**Urine metabolites of Sprague-Dawley rats after 4 weeks of daily cigarette smoke exposure versus unexposed controls**

Rats were placed in a smoke chamber with 15 lit cigarettes for 45 minutes each day to model the onset of chronic obstructive pulmonary disease (COPD), while age-matched controls were not exposed. Urine collected at 4 weeks was profiled by hydrophilic-interaction liquid chromatography–mass spectrometry in positive ion mode. Nicotine from smoke is metabolised mainly to cotinine and then to 3'-hydroxycotinine, which are excreted in urine, with nornicotine as a minor metabolite.

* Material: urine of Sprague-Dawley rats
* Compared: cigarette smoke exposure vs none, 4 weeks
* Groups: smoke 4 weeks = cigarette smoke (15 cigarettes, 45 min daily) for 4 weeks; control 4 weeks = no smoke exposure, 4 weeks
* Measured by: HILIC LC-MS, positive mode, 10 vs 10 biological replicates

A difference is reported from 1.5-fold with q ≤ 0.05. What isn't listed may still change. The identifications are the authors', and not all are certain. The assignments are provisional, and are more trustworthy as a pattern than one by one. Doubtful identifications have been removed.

Of 92 compounds tested, 4 were higher and none lower in “smoke 4 weeks” than in “control 4 weeks”.

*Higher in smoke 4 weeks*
* Hydroxycotinine — 47×, 10/10 agree
* Cotinine — 13×, 10/10 agree
* Nornicotine — 8.8×, 10/10 agree
* Citrulline — 1.6×, 10/10 agree

The nicotine metabolites hydroxycotinine, cotinine and nornicotine rise strongly, which marks systemic uptake of smoke rather than lung injury itself. Citrulline rises only modestly, so it is weak evidence on its own for any change in nitric oxide or urea-cycle metabolism.